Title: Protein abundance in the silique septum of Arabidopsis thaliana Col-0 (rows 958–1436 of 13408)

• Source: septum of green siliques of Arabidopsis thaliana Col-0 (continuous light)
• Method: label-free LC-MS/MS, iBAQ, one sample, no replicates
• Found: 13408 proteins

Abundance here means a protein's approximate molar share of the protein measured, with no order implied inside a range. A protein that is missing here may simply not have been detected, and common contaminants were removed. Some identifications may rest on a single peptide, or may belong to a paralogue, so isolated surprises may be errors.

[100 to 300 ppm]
gene,protein_id,protein
4CL1,Q42524,4-coumarate--CoA ligase 1
AARE,Q84LM4,Acylamino-acid-releasing enzyme
accD,P56765,"Acetyl-coenzyme A carboxylase carboxyl transferase subunit beta, chloroplastic"
ACO2,Q41931,1-aminocyclopropane-1-carboxylate oxidase 2
ADF2,Q39251,Actin-depolymerizing factor 2
ADG2,P55229,"Glucose-1-phosphate adenylyltransferase large subunit 1, chloroplastic"
ADH1,P06525,Alcohol dehydrogenase class-P
AER,Q39172,NADPH-dependent oxidoreductase 2-alkenal reductase
AGAL2,Q8RX86,Alpha-galactosidase 2
AHA3,P20431,"ATPase 3, plasma membrane-type"
AIG2B,Q9MBH2,Protein AIG2 B
AIG2LB,Q9FIX1,AIG2-like protein B
AK3,Q9S702,"Aspartokinase 3, chloroplastic"
AKR2B,Q29Q26,Ankyrin repeat domain-containing protein 2B
AKR4C8,O80944,Aldo-keto reductase family 4 member C8
ALDH5F1,Q9SAK4,"Succinate-semialdehyde dehydrogenase, mitochondrial"
AMI1,Q9FR37,Amidase 1
AMT1-1,P54144,Ammonium transporter 1 member 1
AMY3,Q94A41,"Alpha-amylase 3, chloroplastic"
ANN1,Q9SYT0,Annexin D1
APF2,Q9LNJ3,Aspartyl protease family protein 2
APK2,O49196,"Adenylyl-sulfate kinase 2, chloroplastic"
ARA1,O23461,L-arabinokinase
ARGAH1,P46637,"Arginase 1, mitochondrial"
At1g04040,AT1G04040,At1g04040/F21M11_2
At1g04420,AT1G04420,Aldo/keto reducatase family protein
At1g07440,P0DKI3,Tropinone reductase homolog At1g07440
At1g07750,AT1G07750,AT1G07750 protein
At1g09620,F4I116,"Leucine--tRNA ligase, cytoplasmic"
At1g12570,AT1G12570,At1g12570
At1g13830,AT1G13830,Carbohydrate-binding X8 domain superfamily protein
AT1G14130,AT1G14130,
At1g14450,Q9M9R9,NADH dehydrogenase [ubiquinone] 1 beta subcomplex subunit 3-B
At1g14890,AT1G14890,Plant invertase/pectin methylesterase inhibitor superfamily protein
AT1G15140,AT1G15140,
AT1G17100,AT1G17100,
AT1G20225,AT1G20225,
At1g21680,AT1G21680,DPP6 N-terminal domain-like protein
At1g23440,AT1G23440,(thale cress) hypothetical protein
AT1G29250,AT1G29250,
At1g29880,O23627,"Glycine--tRNA ligase, mitochondrial 1"
At1g33490,AT1G33490,E3 ubiquitin-protein ligase
At1g42960,AT1G42960,Inner membrane localized protein
At1g49750,AT1G49750,At1g49750
At1g52360,Q9C827,Coatomer subunit beta'-2
At1g55265,AT1G55265,Uncharacterized protein
At1g60420,O80763,Probable nucleoredoxin 1
At1g62020,Q94A40,Coatomer subunit alpha-1
At1g62225,AT1G62225,(thale cress) hypothetical protein
At1g66430,Q9C524,"Probable fructokinase-6, chloroplastic"
At1g67360,Q9FYF7,REF/SRPP-like protein At1g67360
At1g67750,Q9FXD8,Probable pectate lyase 5
At1g70730,Q9SGC1,"Probable phosphoglucomutase, cytoplasmic 2"
AT1G70770,AT1G70770,
At1g71500,AT1G71500,Uncharacterized protein At1g71500
At1g71950,AT1G71950,Inhibitor I9 domain-containing protein
At1g73650,AT1G73650,Steroid 5-alpha reductase C-terminal domain-containing protein
At1g74010,AT1G74010,strictosidine synthase
AT1G74910,AT1G74910,
At1g77710,Q9CA23,Ubiquitin-fold modifier 1
At1g78820,Q9ZVA1,EP1-like glycoprotein 1
At2g03510,AT2G03510,Expressed protein
At2g03980,Q9SIF5,GDSL esterase/lipase At2g03980
At2g04520,AT2G04520,Eukaryotic translation initiation factor 4C
At2g16630,AT2G16630,Uncharacterized protein At2g16630
At2g16660,AT2G16660,(thale cress) hypothetical protein
AT2G18740,AT2G18740,
At2g20760,Q9SKU1,Clathrin light chain 1
At2g22230,AT2G22230,3-hydroxyacyl-[acyl-carrier-protein] dehydratase
At2g24280,AT2G24280,Alpha/beta-Hydrolases superfamily protein
At2g24420,AT2G24420,AT2G24420 protein
At2g26230,O04420,Uricase
At2g26470,AT2G26470,Uncharacterized protein At2g26470
At2g29340,F4IKM1,Tropinone reductase homolog At2g29340
AT2G30200,AT2G30200,
At2g32240,AT2G32240,At2g32240/F22D22.1
At2g33220,O49313,NADH dehydrogenase [ubiquinone] 1 alpha subcomplex subunit 13-B
At2g34460,Q8H124,"Uncharacterized protein At2g34460, chloroplastic"
At2g44310,AT2G44310,(thale cress) hypothetical protein
At2g44920,O22160,"Thylakoid lumenal 15 kDa protein 1, chloroplastic"
At2g45300,P05466,"3-phosphoshikimate 1-carboxyvinyltransferase, chloroplastic"
At2g46540,AT2G46540,At2g46540/F11C10.23
AT2S3,P15459,2S seed storage protein 3
At3g01520,Q8LGG8,Universal stress protein A-like protein
At3g02730,Q9XFH8,"Thioredoxin F1, chloroplastic"
At3g03100,Q9M9M9,Probable NADH dehydrogenase [ubiquinone] 1 alpha subcomplex subunit 12
At3g04170,Q9M8X3,Germin-like protein subfamily 1 member 3
At3g04830,AT3G04830,ER membrane protein complex subunit 2
At3g06035,Q84MC0,Uncharacterized GPI-anchored protein At3g06035
At3g07010,Q9M8Z8,Probable pectate lyase 8
At3g07230,AT3G07230,Wound-induced basic protein
AT3G07480,AT3G07480,
AT3G08600,AT3G08600,
At3g11710,Q9ZPI1,"Lysine--tRNA ligase, cytoplasmic"
At3g11800,AT3G11800,(thale cress) hypothetical protein
At3g14040,AT3G14040,AT3G14040 protein
At3g15090,AT3G15090,AT3g15090/K15M2_24
At3g16850,AT3G16850,Pectin lyase-like superfamily protein
At3g18410,Q94C12,NADH dehydrogenase [ubiquinone] 1 beta subcomplex subunit 10-B
AT3G23570,AT3G23570,
At3g26450,AT3G26450,"Major latex protein, putative"
At3g44330,AT3G44330,Nicalin
At3g49470,Q94JX9,Nascent polypeptide-associated complex subunit alpha-like protein 2
At3g51000,AT3G51000,soluble epoxide hydrolase
At3g56460,AT3G56460,Enoyl reductase (ER) domain-containing protein
At3g57050,P53780,"Cystathionine beta-lyase, chloroplastic"
At3g58610,Q05758,"Ketol-acid reductoisomerase, chloroplastic"
At3g62120,Q9M1R2,"Proline--tRNA ligase, cytoplasmic"
At3g62360,AT3G62360,Uncharacterized protein At3g62360
At3g62790,Q9LZI6,NADH dehydrogenase [ubiquinone] iron-sulfur protein 5-B
At4g05400,AT4G05400,At4g05400
At4g08240,AT4G08240,At4g08240
At4g10300,AT4G10300,(S)-ureidoglycine aminohydrolase cupin domain-containing protein
At4g14930,AT4G14930,(thale cress) hypothetical protein
At4g15630,Q8L8Z1,CASP-like protein 1E1
At4g18810,AT4G18810,NAD(P)-binding Rossmann-fold superfamily protein
At4g21105,AT4G21105,Cytochrome-c oxidase/ electron carrier
At4g23560,Q9SUS0,Endoglucanase 20
At4g24130,AT4G24130,(thale cress) hypothetical protein
At4g28440,O49453,Uncharacterized protein At4g28440
At4g28780,Q9SVU5,GDSL esterase/lipase At4g28780
At4g29120,Q9SZE1,"Probable 3-hydroxyisobutyrate dehydrogenase-like 1, mitochondrial"
At4g30220,Q9SUM2,Probable small nuclear ribonucleoprotein F
At4g31140,Q9M088,"Glucan endo-1,3-beta-glucosidase 5"
At4g31340,AT4G31340,Uncharacterized protein At4g31340
At4g31530,AT4G31530,NAD(P)-binding domain-containing protein
At4g32940,Q39119,Vacuolar-processing enzyme gamma-isozyme
At4g36750,O23207,Probable NAD(P)H dehydrogenase (quinone) FQR1-like 2
At4g37310,AT4G37310,Cytochrome P450 like protein
AT4G38810,AT4G38810,
At5g02240,Q94EG6,Uncharacterized protein At5g02240
At5g05010,Q93Y22,Coatomer subunit delta
AT5G08540,AT5G08540,
At5g09550,Q9LXC0,Guanosine nucleotide diphosphate dissociation inhibitor At5g09550
At5g10920,Q9LEU8,"Argininosuccinate lyase, chloroplastic"
AT5G11720,AT5G11720,
At5g11770,Q42577,"NADH dehydrogenase [ubiquinone] iron-sulfur protein 7, mitochondrial"
AT5G14030,AT5G14030,
At5g14590,Q8LPJ5,"Isocitrate dehydrogenase [NADP], chloroplastic/mitochondrial"
At5g14910,AT5G14910,AT5g14910/F2G14_30
AT5G16550,AT5G16550,
AT5G16660,AT5G16660,
At5g17000,AT5G17000,2-alkenal reductase [NAD(P)(+)]
At5g18970,AT5G18970,(thale cress) hypothetical protein
At5g22580,Q9FK81,Stress-response A/B barrel domain-containing protein At5g22580
At5g23890,AT5G23890,AT5G23890 protein
At5g24165,AT5G24165,(thale cress) hypothetical protein
At5g25940,AT5G25940,Nodulin-like protein
At5g27470,Q39230,"Serine--tRNA ligase, cytoplasmic"
At5g28840,Q93VR3,"GDP-mannose 3,5-epimerase"
At5g38980,AT5G38980,At5g38980
At5g40020,AT5G40020,Thaumatin-like protein
At5g42100,Q9FHX5,"Glucan endo-1,3-beta-glucosidase 10"
At5g42850,Q9FMN4,Thioredoxin-like protein Clot
AT5G44020,AT5G44020,
At5g56260,Q9FH13,Putative 4-hydroxy-4-methyl-2-oxoglutarate aldolase 3
At5g57330,AT5G57330,glucose-6-phosphate 1-epimerase
AT5G59613,AT5G59613,
At5g59870,Q9FJE8,Probable histone H2A.7
At5g61820,AT5G61820,Stress up-regulated Nod 19 protein
AT5G63620,AT5G63620,
At5g63680,AT5G63680,Pyruvate kinase
At5g65750,AT5G65750,"2-oxoglutarate dehydrogenase, E1 component"
AT5G65760,AT5G65760,
At5g66420,AT5G66420,AT5g66420/K1F13_7
At5g66530,AT5G66530,glucose-6-phosphate 1-epimerase
At5g67150,AT5G67150,HXXXD-type acyl-transferase family protein
ATP4,Q04613,ATP synthase protein MI25
atpI,P56758,"ATP synthase subunit a, chloroplastic"
ATR2,Q9SUM3,NADPH--cytochrome P450 reductase 2
ATTI3,O22867,Defensin-like protein 194
ATX1,Q94BT9,Copper transport protein ATX1
AXS2,Q9SGE0,UDP-D-apiose/UDP-D-xylose synthase 2
BAG7,Q9LVA0,BAG family molecular chaperone regulator 7
BCA3,Q9ZUC2,Beta carbonic anhydrase 3
BGAL1,Q9SCW1,Beta-galactosidase 1
BGLU18,Q9SE50,Beta-D-glucopyranosyl abscisate beta-glucosidase
CAC3,Q9LD43,"Acetyl-coenzyme A carboxylase carboxyl transferase subunit alpha, chloroplastic"
CAD1,Q9CAI3,Probable cinnamyl alcohol dehydrogenase 1
CAD9,P42734,Probable cinnamyl alcohol dehydrogenase 9
CAM6,Q03509,Calmodulin-6
CAP1,O65902,Cyclase-associated protein 1
CAT1,Q96528,Catalase-1
CBSX2,Q9C5D0,"CBS domain-containing protein CBSX2, chloroplastic"
CCR1,Q9S9N9,Cinnamoyl-CoA reductase 1
CCT1,P28769,T-complex protein 1 subunit alpha
CCT2,Q940P8,T-complex protein 1 subunit beta
CCT6B,Q8L7N0,T-complex protein 1 subunit zeta 2
CCT7,Q9SF16,T-complex protein 1 subunit eta
CEP1,Q9FGR9,KDEL-tailed cysteine endopeptidase CEP1
CGS1,P55217,"Cystathionine gamma-synthase 1, chloroplastic"
CHI1,P41088,Chalcone--flavanone isomerase 1
CHL,Q9STS7,Chloroplastic lipocalin
CIB22,Q945M1,NADH dehydrogenase [ubiquinone] 1 beta subcomplex subunit 9
CLC2,O04209,Clathrin light chain 2
CLH1,O22527,Chlorophyllase-1
CLPP2,Q9FN42,"ATP-dependent Clp protease proteolytic subunit 2, mitochondrial"
CLPP4,Q94B60,"ATP-dependent Clp protease proteolytic subunit 4, chloroplastic"
CLPP6,Q9SAA2,"ATP-dependent Clp protease proteolytic subunit 6, chloroplastic"
CML27,Q9LE22,Probable calcium-binding protein CML27
COR47,P31168,Dehydrin COR47
COX5B-2,Q9SSB8,"Cytochrome c oxidase subunit 5b-2, mitochondrial"
CPA,Q8VYF5,N-carbamoylputrescine amidase
CPEFG,Q9SI75,"Elongation factor G, chloroplastic"
CPN10-2,O80504,"10 kDa chaperonin 2, chloroplastic"
CSLG2,Q8VYR4,Cellulose synthase-like protein G2
CURT1B,Q8LCA1,"Protein CURVATURE THYLAKOID 1B, chloroplastic"
CWINV4,Q8W413,"Beta-fructofuranosidase, insoluble isoenzyme CWINV4"
CXE12,Q9SMN0,Probable carboxylesterase 12
CYCLASE2,Q94JT5,Cyclase-like protein 2
CYP20-1,Q9SP02,Peptidyl-prolyl cis-trans isomerase CYP20-1
CYP37,P82869,"Peptidyl-prolyl cis-trans isomerase CYP37, chloroplastic"
CYP71B12,Q9ZU07,Cytochrome P450 71B12
CYP98A3,O22203,Cytochrome P450 98A3
CYT1,O22287,Mannose-1-phosphate guanylyltransferase 1
CYTB5-B,O48845,Cytochrome b5 isoform B
D2HGDH,O23240,"D-2-hydroxyglutarate dehydrogenase, mitochondrial"
DAAT,Q8L493,"D-amino-acid transaminase, chloroplastic"
DBP,O80837,Remorin
DELTA-OAT,Q9FNK4,"Ornithine aminotransferase, mitochondrial"
DHAR2,Q9FRL8,Glutathione S-transferase DHAR2
DHS2,Q00218,"Phospho-2-dehydro-3-deoxyheptonate aldolase 2, chloroplastic"
DIT1,Q9LXV3,"Dicarboxylate transporter 1, chloroplastic"
DIT2-1,Q9FMF7,"Dicarboxylate transporter 2.1, chloroplastic"
DJ1E,Q9ZV19,DJ-1 protein homolog E
DRP1A,P42697,Phragmoplastin DRP1A
DRP2B,Q9LQ55,Dynamin-2B
ECH2,Q8VYI3,"Enoyl-CoA hydratase 2, peroxisomal"
ELF5A-3,Q9C505,Eukaryotic translation initiation factor 5A-3
EMB1241,AT5G17710,
EMB2360,P42770,"Glutathione reductase, chloroplastic"
EMB3004,Q9SQT8,"Bifunctional 3-dehydroquinate dehydratase/shikimate dehydrogenase, chloroplastic"
ENODL14,Q9SK27,Early nodulin-like protein 14
ENODL19,Q9STZ8,Early nodulin-like protein 19
EP3,Q9M2U5,Endochitinase EP3
EULS3,Q945P1,Ricin B-like lectin EULS3
EXLA1,Q9LZT4,Expansin-like A1
EXPA11,Q9LNU3,Expansin-A11
FKBP12,Q8LGG0,Peptidyl-prolyl cis-trans isomerase FKBP12
FKBP15-1,Q38935,Peptidyl-prolyl cis-trans isomerase FKBP15-1
FKBP16-4,Q9SR70,"Peptidyl-prolyl cis-trans isomerase FKBP16-4, chloroplastic"
FLA15,Q9FT45,Fasciclin-like arabinogalactan protein 15
FMOGS-OX4,Q93Y23,Flavin-containing monooxygenase FMO GS-OX4
FRO1,Q9FJW4,"NADH dehydrogenase [ubiquinone] iron-sulfur protein 4, mitochondrial"
FTRC,Q9SJ89,"Ferredoxin-thioredoxin reductase catalytic chain, chloroplastic"
FTSH5,Q9FH02,"ATP-dependent zinc metalloprotease FTSH 5, chloroplastic"
FUM2,Q9FI53,Fumarate hydratase 2
GAL1,Q9SEE5,Galactokinase
GAMMACA1,Q9FWR5,"Gamma carbonic anhydrase 1, mitochondrial"
GAPA2,Q9LPW0,"Glyceraldehyde-3-phosphate dehydrogenase GAPA2, chloroplastic"
GAPC2,Q9FX54,"Glyceraldehyde-3-phosphate dehydrogenase GAPC2, cytosolic"
GASA1,P46689,Gibberellin-regulated protein 1
GASA10,Q8LFM2,Gibberellin-regulated protein 10
GDI2,O24653,Guanosine nucleotide diphosphate dissociation inhibitor 2
GDPDL1,Q7Y208,Glycerophosphodiester phosphodiesterase GDPDL1
GDPDL4,Q9FJ62,Glycerophosphodiester phosphodiesterase GDPDL4
GEP,Q8VZF3,"Probable glutamyl endopeptidase, chloroplastic"
GLDP2,O80988,"Glycine dehydrogenase (decarboxylating) 2, mitochondrial"
GLN1-4,Q9FMD9,Glutamine synthetase cytosolic isozyme 1-4
GLP8,P93000,Germin-like protein subfamily 2 member 3
GLPK,Q9M8L4,Glycerol kinase
GLX2-2,O24496,Hydroxyacylglutathione hydrolase cytoplasmic
GLYK,Q944I4,"D-glycerate 3-kinase, chloroplastic"
GRF1,P42643,14-3-3-like protein GF14 chi
GRF2,Q01525,14-3-3-like protein GF14 omega
GRF3,P42644,14-3-3-like protein GF14 psi
GRF6,P48349,14-3-3-like protein G-BOX factor 14 lambda
GRF9,Q96299,14-3-3-like protein GF14 mu
GRXC4,Q8LFQ6,Glutaredoxin-C4
GRXS15,Q8LBK6,"Monothiol glutaredoxin-S15, mitochondrial"
GSTF2,P46422,Glutathione S-transferase F2
GWD3,Q6ZY51,"Phosphoglucan, water dikinase, chloroplastic"
HAT,Q9M2N5,Zinc finger BED domain-containing protein DAYSLEEPER
HEXO1,A7WM73,Beta-hexosaminidase 1
HIPP25,O49613,Heavy metal-associated isoprenylated plant protein 25
HIPP39,O03982,Heavy metal-associated isoprenylated plant protein 39
HIR4,Q9FHM7,Hypersensitive-induced response protein 4
HISN4,Q9SZ30,"Imidazole glycerol phosphate synthase hisHF, chloroplastic"
HON5,AT1G48620,
HP30-1,Q9SCK3,Chloroplastic import inner membrane translocase subunit HP30-1
HP30-2,Q9FLT9,Chloroplastic import inner membrane translocase subunit HP30-2
HPR2,Q9CA90,Glyoxylate/hydroxypyruvate reductase A HPR2
HS1,Q9LUV2,Stress-response A/B barrel domain-containing protein HS1
HSBP,Q8GW48,Heat shock factor-binding protein
HSP70-10,Q9LDZ0,"Heat shock 70 kDa protein 10, mitochondrial"
HSP90-5,Q9SIF2,"Heat shock protein 90-5, chloroplastic"
IBR3,Q8RWZ3,Probable acyl-CoA dehydrogenase IBR3
IDH2,P93032,"Isocitrate dehydrogenase [NAD] regulatory subunit 2, mitochondrial"
IMPA1,Q96321,Importin subunit alpha-1
IMPA2,F4JL11,Importin subunit alpha-2
IRX12,O80434,Laccase-4
JAL35,O04309,Jacalin-related lectin 35
KAT5,Q570C8,"3-ketoacyl-CoA thiolase 5, peroxisomal"
KCR1,Q8L9C4,Very-long-chain 3-oxoacyl-CoA reductase 1
LAC11,Q8VZA1,Laccase-11
LAC12,Q9FLB5,Laccase-12
LACS6,Q8LPS1,"Long chain acyl-CoA synthetase 6, peroxisomal"
LCB1,Q94IB8,Long chain base biosynthesis protein 1
LKR/SDH,Q9SMZ4,Alpha-aminoadipic semialdehyde synthase
LPR2,Q949X9,Multicopper oxidase LPR2
LTA2,Q9SQI8,"Dihydrolipoyllysine-residue acetyltransferase component 4 of pyruvate dehydrogenase complex, chloroplastic"
LTA3,Q0WQF7,"Dihydrolipoyllysine-residue acetyltransferase component 1 of pyruvate dehydrogenase complex, mitochondrial"
LYM2,O23006,LysM domain-containing GPI-anchored protein 2
LYSA2,Q94A94,"Diaminopimelate decarboxylase 2, chloroplastic"
MAGO,O23676,Protein mago nashi homolog
MBD10,Q9XI36,Methyl-CpG-binding domain-containing protein 10
MDAR2,Q93WJ8,Monodehydroascorbate reductase 2
MIRO1,Q8RXF8,Mitochondrial Rho GTPase 1
MPA1,Q8H0S9,Puromycin-sensitive aminopeptidase
MSBP1,Q9XFM6,Membrane steroid-binding protein 1
MSRB2,Q9C5C8,"Peptide methionine sulfoxide reductase B2, chloroplastic"
MTACP2,O80800,"Acyl carrier protein 2, mitochondrial"
MVD1,O23722,"Diphosphomevalonate decarboxylase MVD1, peroxisomal"
NAD-ME1,Q9SIU0,"NAD-dependent malic enzyme 1, mitochondrial"
NAD9,Q95748,NADH dehydrogenase [ubiquinone] iron-sulfur protein 3
NAP1;2,Q9ZUP3,Nucleosome assembly protein 1;2
NAT6,Q27GI3,Nucleobase-ascorbate transporter 6
NIFS1,O49543,"Cysteine desulfurase, mitochondrial"
NIT4,P46011,Bifunctional nitrilase/nitrile hydratase NIT4
NMT2,Q944H0,Phosphoethanolamine N-methyltransferase 2
NQR,AT1G49670,
NRS/ER,Q9LQ04,"Bifunctional dTDP-4-dehydrorhamnose 3,5-epimerase/dTDP-4-dehydrorhamnose reductase"
NTF2A,Q9FZK4,Nuclear transport factor 2A
NTRC,O22229,NADPH-dependent thioredoxin reductase 3
OEP24B,Q8H0Y1,"Outer envelope pore protein 24B, chloroplastic"
OPR3,Q9FUP0,12-oxophytodienoate reductase 3
OPT3,O23482,Oligopeptide transporter 3
OTC,O50039,"Ornithine transcarbamylase, chloroplastic"
P2,Q39173,NADP-dependent alkenal double bond reductase P2
PAA1,O81146,Proteasome subunit alpha type-6-A
PAP9,Q9M2P7,"Probable plastid-lipid-associated protein 9, chloroplastic"
PATL2,Q56ZI2,Patellin-2
PATL4,Q94C59,Patellin-4
PBD1,O23714,Proteasome subunit beta type-2-A
PBE1,O23717,Proteasome subunit beta type-5-A
PDCB4,Q93V72,PLASMODESMATA CALLOSE-BINDING PROTEIN 4
PDH-E1 ALPHA,O24457,"Pyruvate dehydrogenase E1 component subunit alpha-3, chloroplastic"
PDH-E1 BETA,Q9C6Z3,"Pyruvate dehydrogenase E1 component subunit beta-2, chloroplastic"
PDIL2-3,O48773,Protein disulfide-isomerase 2-3
PDLP6,Q9ZU94,Plasmodesmata-located protein 6
PDS,Q07356,"15-cis-phytoene desaturase, chloroplastic/chromoplastic"
PDX13,Q8L940,Pyridoxal 5'-phosphate synthase subunit PDX1.3
PER2,AT1G05250,
PER3,O23044,Peroxidase 3
PER39,Q9SUT2,Peroxidase 39
PER71,Q43387,Peroxidase 71
PES1,Q9ZVN2,"Phytyl ester synthase 1, chloroplastic"
PFP-ALPHA2,Q9C9K3,Pyrophosphate--fructose 6-phosphate 1-phosphotransferase subunit alpha 2
PGIP1,Q9M5J9,Polygalacturonase inhibitor 1
PGM1,O04499,"2,3-bisphosphoglycerate-independent phosphoglycerate mutase 1"
PGRL1B,Q8GYC7,"PGR5-like protein 1B, chloroplastic"
PHB1,O49460,"Prohibitin-1, mitochondrial"
PIN1,Q9SL42,Peptidyl-prolyl cis-trans isomerase Pin1
PKP1,Q9LIK0,"Plastidial pyruvate kinase 1, chloroplastic"
PKP2,Q9FLW9,Plastidial pyruvate kinase 2
PLC2,Q39033,Phosphoinositide phospholipase C 2
PLDDELTA,Q9C5Y0,Phospholipase D delta
PLGG1,Q9FVQ4,"Plastidal glycolate/glycerate translocator 1, chloroplastic"
PME44,Q9SMY7,Probable pectinesterase/pectinesterase inhibitor 44
PREP1,Q9LJL3,"Presequence protease 1, chloroplastic/mitochondrial"
PRS4,Q680A5,Ribose-phosphate pyrophosphokinase 4
PSAK,Q9SUI5,"Photosystem I reaction center subunit psaK, chloroplastic"
PTP1,O82656,Protein-tyrosine-phosphatase PTP1
PURA1,Q9SKZ1,Transcription factor Pur-alpha 1
PVA11,Q8VZ95,Vesicle-associated protein 1-1
PXG4,Q9CAB7,Probable peroxygenase 4
PYR1,O49686,Abscisic acid receptor PYR1
QCR9,Q9LXJ2,"Cytochrome b-c1 complex subunit 9, mitochondrial"
RABC1,O23657,Ras-related protein RABC1
RABD2B,Q9FPJ4,Ras-related protein RABD2b
RAD23D,Q84L30,Ubiquitin receptor RAD23d
RALF23,Q9LUS7,Rapid alkalinization factor 23
RANBP1A,Q9LMK7,Ran-binding protein 1 homolog a
RBP45B,Q9SAB3,Polyadenylate-binding protein RBP45B
RBP45C,Q93W34,Polyadenylate-binding protein RBP45C
RER4,Q94CJ5,"Protein RETICULATA-RELATED 4, chloroplastic"
RGP4,Q9LUE6,Probable UDP-arabinopyranose mutase 4
RGP5,Q9FFD2,Probable UDP-arabinopyranose mutase 5
RH38,Q93ZG7,DEAD-box ATP-dependent RNA helicase 38
RPL1,Q9LY66,Large ribosomal subunit protein uL1c
RPL10,Q9FY50,Large ribosomal subunit protein uL10c
RPL10AA,Q8VZB9,Large ribosomal subunit protein uL1z
RPL12C,P36212,Large ribosomal subunit protein bL12cx
RPL13AB,Q9LRX8,Large ribosomal subunit protein uL13y
RPL13D,Q9FF90,Large ribosomal subunit protein eL13x
rpl14,P56792,Large ribosomal subunit protein uL14c
RPL15,P25873,Large ribosomal subunit protein uL15c
RPL27,Q9FLN4,Large ribosomal subunit protein bL27c
RPL31,Q9FWS4,Large ribosomal subunit protein bL31c
RPL37C,Q8LEM8,Large ribosomal subunit protein eL37x
RPL4A,Q9SF40,Large ribosomal subunit protein uL4z
RPL5,O04603,Large ribosomal subunit protein uL5c
RPL6,O23049,Large ribosomal subunit protein uL6c
RPL7C,P60039,Large ribosomal subunit protein uL30x
RPL9,P25864,Large ribosomal subunit protein bL9c
RPN10,P55034,26S proteasome non-ATPase regulatory subunit 4 homolog
RPN12A,Q9SGW3,26S proteasome non-ATPase regulatory subunit 8 homolog A
RPN1A,Q9SIV2,26S proteasome non-ATPase regulatory subunit 2 homolog A
RPN2,Q93Z16,Dolichyl-diphosphooligosaccharide--protein glycosyltransferase subunit 2
RPN2A,O48844,26S proteasome non-ATPase regulatory subunit 1 homolog A
RPN3A,Q9LNU4,26S proteasome non-ATPase regulatory subunit 3 homolog A
RPN5A,Q9FIB6,26S proteasome non-ATPase regulatory subunit 12 homolog A
RPN6,Q9LP45,26S proteasome non-ATPase regulatory subunit 11 homolog
RPS11C,P42733,Small ribosomal subunit protein uS17x
RPS15A,Q08112,Small ribosomal subunit protein uS19u
RPS16-1,O65686,Small ribosomal subunit protein bS16cy
RPS16C,Q42340,Small ribosomal subunit protein uS9x
RPS17,P16180,Small ribosomal subunit protein uS17c
RPS20B,Q9STY6,Small ribosomal subunit protein uS10y
RPS27D,Q8L953,Small ribosomal subunit protein eS27w
RPS3AA,Q9CAV0,Small ribosomal subunit protein eS1z
rps4,P56799,Small ribosomal subunit protein uS4c
rps7-A,P61841,Small ribosomal subunit protein uS7cz/uS7cy
RPS9,Q9XJ27,Small ribosomal subunit protein uS9c
RPT2A,Q9SZD4,26S proteasome regulatory subunit 4 homolog A
RPT3,Q9SEI4,26S proteasome regulatory subunit 6B homolog
RPT4A,Q9SEI3,26S proteasome regulatory subunit 10B homolog A
RPT5B,O04019,26S proteasome regulatory subunit 6A homolog B
RRF,Q9M1X0,"Ribosome-recycling factor, chloroplastic"
RSZ21,O81127,Serine/arginine-rich splicing factor RSZ21
SAM2,P17562,S-adenosylmethionine synthase 2
SBP1,O23264,Selenium-binding protein 1
SBT1.3,Q9FLI4,Subtilisin-like protease SBT1.3
SBT1.6,O49607,Subtilisin-like protease SBT1.6
SBT4.1,F4IG09,Subtilisin-like protease SBT4.1
SBT4.14,Q9LLL8,Subtilisin-like protease SBT4.14
SCPL51,Q67Y83,Serine carboxypeptidase-like 51
SDF2,Q93ZE8,Stromal cell-derived factor 2-like protein
SDP6,Q9SS48,"Glycerol-3-phosphate dehydrogenase SDP6, mitochondrial"
SEC13B,O64740,Protein transport protein SEC13 homolog B
SEC24A,Q9SFU0,Protein transport protein SEC24 A
SFR2,Q93Y07,"Galactolipid galactosyltransferase SFR2, chloroplastic"
SMD1B,Q9SY09,Small nuclear ribonucleoprotein SmD1b
SOX,Q9S850,Sulfite oxidase
SPS1,Q94BT0,Sucrose-phosphate synthase 1
STIC2,O82230,"Nucleoid-associated protein At2g24020, chloroplastic"
STR16,Q39129,"Thiosulfate sulfurtransferase 16, chloroplastic"
STR9,O48529,"Rhodanese-like domain-containing protein 9, chloroplastic"
SUS4,Q9LXL5,Sucrose synthase 4
TBL37,O22960,Protein trichome birefringence-like 37
TBL40,Q67XC4,Protein trichome birefringence-like 40
TET8,Q8S8Q6,Tetraspanin-8
TGD2,Q9LTR2,"Protein TRIGALACTOSYLDIACYLGLYCEROL 2, chloroplastic"
TGG3,Q3E8E5,Putative myrosinase 3
THRRS,O04630,"Threonine--tRNA ligase, mitochondrial 1"
TIC110,Q8LPR9,"Protein TIC110, chloroplastic"
TIF3A1,Q9LD55,Eukaryotic translation initiation factor 3 subunit A
TIF3B1,Q9C5Z1,Eukaryotic translation initiation factor 3 subunit B
TIF3E1,Q9C5Z3,Eukaryotic translation initiation factor 3 subunit E
TIF3F1,O04202,Eukaryotic translation initiation factor 3 subunit F
TMN12,F4JRE0,Transmembrane 9 superfamily member 12
TMN9,Q9C5N2,Transmembrane 9 superfamily member 9
TOC75-3,Q9STE8,"Protein TOC75-3, chloroplastic"
TOM40-1,Q9LHE5,Mitochondrial import receptor subunit TOM40-1
TPL,Q94AI7,Protein TOPLESS
TRE1,Q9SU50,Trehalase
TS2,Q9SSP5,"Threonine synthase 2, chloroplastic"
TUBB5,P29513,Tubulin beta-5 chain
UAH,Q8VXY9,Ureidoglycolate hydrolase
UBA1,P93028,Ubiquitin-activating enzyme E1 1
UBC2,P42745,Ubiquitin-conjugating enzyme E2 2
UBC36,Q9FZ48,Ubiquitin-conjugating enzyme E2 36
UCH3,Q8GWE1,Ubiquitin carboxyl-terminal hydrolase 3
UEV1C,Q9SJ44,Ubiquitin-conjugating enzyme E2 variant 1C
UGT72B1,Q9M156,UDP-glycosyltransferase 72B1
UGT74F2,O22822,UDP-glycosyltransferase 74F2
UGT75B1,Q9LR44,UDP-glycosyltransferase 75B1
UGT75D1,O23406,UDP-glycosyltransferase 75D1
UGT84A3,O23401,UDP-glycosyltransferase 84A3
UGT88A1,Q9LK73,UDP-glycosyltransferase 88A1
UGT89B1,Q9C9B0,Flavonol 3-O-glucosyltransferase UGT89B1
UMK3,O04905,UMP-CMP kinase 3
UP3,Q9SIP1,Stress-response A/B barrel domain-containing protein UP3
UREG,O64700,Urease accessory protein G
VAMP721,Q9ZTW3,Vesicle-associated membrane protein 721
VHA-d2,Q9LHA4,V-type proton ATPase subunit d2
VPS29,Q9STT2,Vacuolar protein sorting-associated protein 29
VSR4,Q56ZQ3,Vacuolar-sorting receptor 4
VTE1,Q94FY7,"Tocopherol cyclase, chloroplastic"